# Leaf phenolic profile of field-grown yacón (Smallanthus sonchifolius) across six months of development

Clonal yacón plants, propagated from rhizome cuttings, were grown in a field near Stuttgart, Germany, from spring to autumn. The first well-expanded leaf was collected every 15 days at the same time of day, from 15 to 180 days after sprouting, spanning leaf development, stem ramification, crop cover and tuberous root formation. Leaf extracts were profiled by liquid chromatography–mass spectrometry in negative ion mode. Chlorogenic acids and flavonoids are phenylpropanoid products with roles in UV protection and defence.

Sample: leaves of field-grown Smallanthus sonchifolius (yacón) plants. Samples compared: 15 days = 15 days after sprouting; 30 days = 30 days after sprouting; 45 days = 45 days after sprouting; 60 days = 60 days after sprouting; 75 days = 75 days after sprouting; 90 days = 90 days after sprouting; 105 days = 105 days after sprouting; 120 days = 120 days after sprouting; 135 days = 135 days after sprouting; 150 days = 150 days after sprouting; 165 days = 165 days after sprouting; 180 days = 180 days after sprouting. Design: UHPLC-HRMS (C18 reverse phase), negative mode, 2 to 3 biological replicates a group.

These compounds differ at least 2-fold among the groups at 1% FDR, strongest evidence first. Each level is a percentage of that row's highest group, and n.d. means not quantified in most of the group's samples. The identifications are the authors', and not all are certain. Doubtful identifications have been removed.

| molecule | 15 days | 30 days | 45 days | 60 days | 75 days | 90 days | 105 days | 120 days | 135 days | 150 days | 165 days | 180 days |
| --- | --- | --- | --- | --- | --- | --- | --- | --- | --- | --- | --- | --- |
| Quercetin O-pentoside | <1 | 7 | 57 | 16 | 26 | 28 | 68 | 41 | 92 | 83 | 100 | 100 |
| Hyperoside | <1 | 11 | 58 | 22 | 43 | 41 | 79 | 61 | 92 | 83 | 92 | 100 |
| Rutin | <1 | 12 | 49 | 31 | 33 | 39 | 56 | 41 | 83 | 84 | 95 | 100 |
| Dicaffeoylacetoxyglucuronic acid | 2 | 8 | 41 | 15 | 16 | 19 | 26 | 19 | 56 | 100 | 47 | 22 |
| Quinic acid | 5 | 50 | 100 | 60 | 44 | 51 | 79 | 36 | 25 | 16 | 25 | 14 |
| Monocaffeoylaltraric acid | 11 | 46 | 97 | 50 | 42 | 66 | 93 | 50 | 91 | 100 | 64 | 70 |
| Dicaffeoylaltraric acid | 15 | 28 | 99 | 42 | 32 | 39 | 68 | 52 | 90 | 67 | 88 | 100 |

The quercetin glycosides (quercetin pentoside, hyperoside and rutin) are lowest at 15 days and reach their maxima at 165–180 days. Quinic acid instead peaks at 45 days and is generally lower in older plants, though not steadily. Each collection date also had its own weather, so plant age and season are intertwined in this series.